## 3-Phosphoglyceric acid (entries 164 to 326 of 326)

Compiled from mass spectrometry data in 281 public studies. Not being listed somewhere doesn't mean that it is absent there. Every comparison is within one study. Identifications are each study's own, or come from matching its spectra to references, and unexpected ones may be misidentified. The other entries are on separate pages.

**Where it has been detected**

heart left ventricle (Mus musculus); 1 study
tumor-associated macrophages (Mus musculus); 1 study
MSIE cells (Mus musculus); 1 study
cecal contents (Mus musculus); 1 study
mammary epithelial organoids (Mus musculus); 1 study
CD4+ T cells (Mus musculus); 1 study
lung (Mus musculus); 1 study
liver tumor (Mus musculus); 1 study
J2 macrophages (Mus musculus); 1 study
J2 macrophages (Mus musculus with Cowpox virus); 1 study
NIH-3T3 cells (Mus musculus); 1 study
heart ventricle (Mus musculus); 1 study
lens (Mus musculus); 1 study
lens fiber cells (Mus musculus); 1 study
epididymal white adipose tissue (Mus musculus); 1 study
skeletal muscle (Mus musculus); 1 study
visceral white adipose tissue (Mus musculus); 1 study
embryonic stem cells (Mus musculus); 1 study
prostate (Mus musculus); 1 study
fetal serum (Mus musculus); 1 study
entorhinal cortex (Mus musculus); 1 study
primary visual cortex (Mus musculus); 1 study
embryonic fibroblasts (Mus musculus); 1 study
induced renal tubular epithelial cells (Mus musculus); 1 study
mIMCD-3 cells (Mus musculus); 1 study
striatum (Mus musculus); 1 study
cultured cells (Mycobacterium tuberculosis); 1 study
leaf (Nicotiana benthamiana); 1 study
leaf (Nicotiana tabacum); 1 study
cultured cells (Nostoc sp.); 1 study
abdominal aorta (Oryctolagus cuniculus); 1 study
rhizome (Paris polyphylla); 1 study
cultured cells (Pasteurella multocida); 1 study
gill (Penaeus vannamei); 1 study
hepatopancreas (Penaeus vannamei); 1 study
mycelium (Penicillium italicum); 1 study
fruiting body (Pleurotus geesteranus); 1 study
cultured cells (Prochlorococcus marinus); 1 study
cultured cells (Pseudomonas aeruginosa); 1 study
cultured cells (Pseudomonas umsongensis); 1 study
cecal content (Rattus norvegicus); 1 study
esophagus (Rattus norvegicus); 1 study
feces (Rattus norvegicus); 1 study
kidney (Rattus norvegicus); 1 study
blood plasma (Rattus norvegicus); 1 study
INS-1 cells (Rattus norvegicus); 1 study
NRK-49F cells (Rattus norvegicus); 1 study
cultured cells (Ruegeria pomeroyi); 1 study
bark (Salix integra); 1 study
bark (Salix miyabeana); 1 study
bark (Salix × jiangsuensis); 1 study
cultured cells (Schizosaccharomyces pombe); 1 study
liver (Silurus meridionalis); 1 study
cultured cells (Streptococcus pyogenes); 1 study
embryo (Strongylocentrotus purpuratus); 1 study
cultured cells (Sulfitobacter sp.); 1 study
biceps femoris muscle (Sus scrofa); 1 study
jejunum (Sus scrofa); 1 study
liver (Sus scrofa); 1 study
sausage (Sus scrofa); 1 study
longissimus dorsi muscle (Sus scrofa); 1 study
heart (Sus scrofa); 1 study
ileum (Sus scrofa); 1 study
cultured cells (Synechococcus sp.); 1 study
pupa (Telenomus remus); 1 study
spike (Triticum aestivum); 1 study
leaf (Triticum aestivum); 1 study
mycelium (Verticillium dahliae); 1 study
leaf (Vitis vinifera); 1 study
cultured cells (Yarrowia lipolytica); 1 study
leaf (Zea mays); 1 study
hot spring microbial mat (microbial community); 1 study
supragingival dental plaque (microbial community with Homo sapiens); 1 study

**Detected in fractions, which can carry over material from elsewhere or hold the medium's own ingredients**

cultured cells, culture medium (Enterococcus faecalis); 1 study
cultured cells, culture medium (Enterococcus faecium); 1 study
cultured cells, outer membrane vesicles (Escherichia coli); 1 study
PANC-1 cells, culture medium (Homo sapiens); 1 study
Ect1/E6E7 cells, culture medium (Homo sapiens with Gardnerella vaginalis); 1 study
Ect1/E6E7 cells, culture medium (Homo sapiens with Lactobacillus crispatus); 1 study
End1/E6E7 cells, culture medium (Homo sapiens with Lactobacillus crispatus); 1 study
VK2/E6E7 cells, culture medium (Homo sapiens with Gardnerella vaginalis); 1 study
red blood cells, erythrocytes (Homo sapiens); 1 study
SNU-368 cells, cytosol (Homo sapiens); 1 study
cultured cells, culture medium (Klebsiella aerogenes); 1 study
cultured cells, culture medium (Lacticaseibacillus rhamnosus); 1 study
cultured cells, culture medium (Lactobacillus crispatus); 1 study
cultured cells, outer membrane vesicles (Lactococcus lactis); 1 study
cultured cells, culture medium (Morganella morganii); 1 study
cultured cells, culture medium (Proteus mirabilis); 1 study

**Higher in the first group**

spontaneously hypertensive rats vs Wistar-Kyoto rats [blood plasma of 40-week-old rats]: 1.7x (n=6)
podophyllotoxin (20 mg/kg/day) vs control [serum of Sprague-Dawley rats]: 6.9x (n=7)
high-fat diet vs standard diet, NQO1 transgenic [blood serum of adult male C57BL/6J mice]: 5.5x (n=5)
LPS (6 h) vs unstimulated [bone marrow-derived macrophages from male C57BL/6 mice, differentiated with L929-conditioned medium]: 1.7x (n=4)
IFN-γ (overnight) vs unstimulated [bone marrow-derived macrophages from male C57BL/6 mice, differentiated with L929-conditioned medium]: 2x (n=4)
LPS (6 h) vs none, both IFN-γ-primed [bone marrow-derived macrophages from male C57BL/6 mice, differentiated with L929-conditioned medium]: 3.4x (n=4)
IFN-γ priming vs none, both LPS-stimulated [bone marrow-derived macrophages from male C57BL/6 mice, differentiated with L929-conditioned medium]: 1.6x (n=4)
4-hydroxybenzoate vs pyruvate as sole carbon source [cells of the marine bacterium Roseovarius nubinhibens ISM grown in marine basal medium]: 3.9x (n=6)
uric acid (6400 µmol/L, 48 h) vs MRS medium alone [conditioned MRS medium of Lacticaseibacillus rhamnosus M2b cultures]: 3.8x (n=6)
phage-resistant mutant WRP vs wild type [enterotoxigenic Escherichia coli (ETEC) cells grown 18 h in LB medium]: 2.1x (n=6)
ASN2 deletion vs wild type, both 3 h in DMEM [Candida glabrata cells incubated in DMEM]: 1.7x (n=6)
high light vs normal light, wild type [Chlamydomonas reinhardtii cells]: 4.4x (n=4)
high light vs normal light, vip1-1 mutant [Chlamydomonas reinhardtii cells]: 3.7x (n=4)
human serum vs RPMI medium [Staphylococcus aureus strain BPH2819 cells]: 3.3x (n=6)
human serum vs RPMI medium [Staphylococcus aureus strain BPH2900 cells]: 2.5x (n=6)
human serum vs RPMI medium [Staphylococcus aureus strain BPH2947 cells]: 2x (n=6)
RPMI + galactose vs RPMI + glucose [cells of Streptococcus pneumoniae blood isolate 4496 (serotype 1)]: 2.3x (n=6)
RPMI + galactose vs RPMI + glucose [cells of Streptococcus pneumoniae blood isolate 4559 (serotype 14)]: 3.8x (n=6)
RPMI + galactose vs RPMI + glucose [cells of Streptococcus pneumoniae ear isolate 947 (serotype 14)]: 2.6x (n=6)
zinc stress vs untreated [Streptococcus pneumoniae D39 cells grown in chemically defined medium]: 2.4x (n=6)
lctO mutant vs wild type [Streptococcus pneumoniae D39 cells grown in chemically defined medium]: 5x (n=6)
spxB lctO double mutant vs wild type [Streptococcus pneumoniae D39 cells grown in chemically defined medium]: 3.4x (n=6)
36-38 h vs 4-6 h after laying, dsGFP control embryos [embryos laid by blood-fed Anopheles gambiae females]: 9.2x (n=3)
Pkm2 knockout (4-hydroxytamoxifen-induced Cre-ER) vs wild type [immortalized mouse embryonic fibroblasts (Pkm2 floxed, Cre-ER)]: 1.9x (n=4)
cardiomyocyte-specific Zeb1 knockout vs Zeb1 fl/fl littermates [hearts of mice]: 2.5x (n=6)
hemocyanin RNAi knockdown vs EGFP dsRNA control [hepatopancreas of Pacific white shrimp (Penaeus vannamei)]: 2.3x (n=10)
esca scorched vs chlorotic leaves [leaves of field-grown Vitis vinifera 'Malvasia Fina' vines]: 1.5x (n=6)
methylation-defective PKM2 (3RK) vs wild-type PKM2, both re-expressed in PKM2 knockout cells [human MCF-7 breast cancer cells]: 1.5x (n=4)
TGFβ1 (10 ng/mL, 24 h) vs vehicle, both with control siRNA [rat NRK-49F kidney interstitial fibroblast cells]: 5.2x (n=3)
browning-resistant Yanshanzaofeng vs browning-susceptible Yanlong, at harvest [kernels of Chinese chestnut (Castanea mollissima) nuts stored at 2 °C]: 1.8x (n=3)
Hi-MYC vs wild type, both on high-fat diet [dorsolateral prostate lobes of 24-week-old FVB mice]: 2.4x (n=6)
30 min after i.p. glucose vs fasted, on regular water [quadriceps muscle of adult male C57BL/6NTac mice]: 140x (n=7)
high-oil cultivar Liaodou 90 vs high-protein cultivar Liaodou 84 [developing seeds (R6 stage) of field-grown Glycine max]: 2.1x (n=6)
acute wound edge day 1 vs unwounded skin [skin biopsies from the lower leg of older human adults]: 1.6x (n=13)
acute wound edge day 7 vs unwounded skin [skin biopsies from the lower leg of older human adults]: 2.4x (n=13)
storage at 12 °C vs 5 °C, both for 40 d [taproots of greenhouse-grown sugarbeet (Beta vulgaris) plants]: 6.2x (n=6)
GNE-617 (collected day 4) vs no inhibitor, both on niacin-free diet [Lu-139 small cell lung carcinoma xenograft tumours grown subcutaneously in NOG mice]: 1.6x (n=5)
GNE-617 (collected day 5) vs no inhibitor, both on niacin-free diet [Lu-139 small cell lung carcinoma xenograft tumours grown subcutaneously in NOG mice]: 2.6x (n=5)

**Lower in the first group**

balloon-injury atherosclerosis vs sham operation [abdominal aorta of New Zealand white rabbits]: 2.2x (n=6)
10 mM lactic acid vs control medium (12 days) [human T cells expanded in culture from peripheral blood mononuclear cells after anti-CD3/CD28 activation]: 1.9x (n=4)
transplant recipients without GvHD (day 90) vs healthy sibling donors [EDTA blood plasma of adults]: 1.9x (n=31)
left-sided tubular adenocarcinoma vs matched normal colon [left colon tissue from colorectal cancer patients]: 2.1x (n=10)
pvdA deletion vs wild type, both grown with 2.0 mg/L cadmium [cells of Pseudomonas umsongensis strain CR14]: 3.3x (n=6)
pooled human serum vs RPMI medium (2 h) [cells of the clinical Escherichia coli isolate MS14386]: 1.8x (n=6)
pooled human serum vs RPMI medium (2 h) [cells of the clinical Escherichia coli isolate MS14387]: 2.4x (n=6)
nitrogen deprivation 24 h vs 0 h [cell-wall deficient Chlamydomonas reinhardtii CC-400 cw15 cells grown in light in TAP medium]: 3.4x (n=3)
pooled human serum (2 h) vs RPMI 1640 medium, strain AJ218 [cells of Klebsiella pneumoniae clinical isolate AJ218]: 1.7x (n=6)
pooled human serum (2 h) vs RPMI 1640 medium, strain KPC2 [cells of Klebsiella pneumoniae clinical isolate KPC2]: 2.6x (n=6)
pooled human serum vs RPMI 1640 medium [cells of Streptococcus pyogenes strain HKU419 (M1T1)]: 25x (n=6)
pooled human serum vs RPMI 1640 medium [cells of Streptococcus pyogenes strain 5448 (M1T1)]: 23x (n=6)
pooled human serum vs RPMI 1640 medium [cells of Streptococcus pyogenes strain SP444 (M4)]: 11x (n=6)
pooled human serum vs RPMI 1640 medium [cells of Streptococcus pyogenes strain PS006 (M28)]: 230x (n=6)
pooled human serum vs RPMI 1640 medium [cells of Streptococcus pyogenes strain PS003 (M77)]: 130x (n=6)
manganese stress vs untreated [Streptococcus pneumoniae D39 cells grown in chemically defined medium]: 1.7x (n=6)
citZ deletion vs none, both in citB transposon mutant [Staphylococcus aureus Newman cells grown 12 h in TSB]: 3.2x (n=6)
ccpE deletion vs none, both in citB transposon mutant [Staphylococcus aureus Newman cells grown 12 h in TSB]: 1.8x (n=6)
UV-B for 0.5 h vs control light at 0.5 h [Mesotaenium endlicherianum SAG 12.97 cells grown on solid medium]: 2.2x (n=3)
UV-B for 2 h vs control light at 2 h [Mesotaenium endlicherianum SAG 12.97 cells grown on solid medium]: 1.9x (n=3)
UV-B for 3 h vs control light at 3 h [Mesotaenium endlicherianum SAG 12.97 cells grown on solid medium]: 1.7x (n=3)
maternal AgTL2 knockdown vs dsGFP control, embryos at 36-38 h after laying [embryos laid by blood-fed Anopheles gambiae females]: 3.4x (n=3)
cultivar Emerald Tassels vs Coral Fountain [leaves of 2-month-old greenhouse-grown Amaranthus caudatus plants]: 1.6x (n=3)
cultivar Hopi Red Dye vs Golden Giant [leaves of 2-month-old greenhouse-grown Amaranthus cruentus plants]: 1.9x (n=3)
esca chlorotic leaves vs healthy vines [leaves of field-grown Vitis vinifera 'Malvasia Fina' vines]: 2.2x (n=6)
heat stress (39 °C, 10 h/day, 7 days) vs normal temperature, both with saline gavage [liver of 8-week-old Kunming mice]: 3.9x (n=3)
early-stage lung adenocarcinoma tumour vs paired normal adjacent tissue [resected lung tissue from patients with early-stage lung adenocarcinoma]: 6x (n=65)
2 mM butyrate (2 days) vs untreated [immortalized mouse small intestinal epithelial (MSIE) cells]: 2.3x (n=4)
6 months vs 0 months of storage at 2 °C, cultivar Yanshanzaofeng [kernels of Chinese chestnut (Castanea mollissima) nuts stored at 2 °C]: 4.1x (n=3)
browning-resistant Yanshanzaofeng vs browning-susceptible Yanlong, after 6 months at 2 °C [kernels of Chinese chestnut (Castanea mollissima) nuts stored at 2 °C]: 1.6x (n=3)
KMT9α siRNA knockdown vs control siRNA (72 h) [human PC-3M prostate cancer cells]: 7.5x (n=6)
TFAM knockdown vs control [mitochondria isolated from human SNU-368 hepatocellular carcinoma cells]: 2.5x (n=6)
deoxynivalenol vs water mock at 12 h, near-isogenic line C4 [treated spikelets with rachis from flowering ears of Triticum aestivum]: 2.3x (n=5)
Giardiavirus-infected vs GLV-free WB trophozoites [Giardia duodenalis trophozoites]: 3.1x (n=3)
ultra-processed diet vs unprocessed diet (2 weeks each, crossover) [urine (spot and 24-h) of adults in an inpatient feeding trial]: 2.1x (n=20)

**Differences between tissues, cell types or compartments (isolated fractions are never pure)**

plasma vs whole blood [Homo sapiens]: 71x lower (n=4)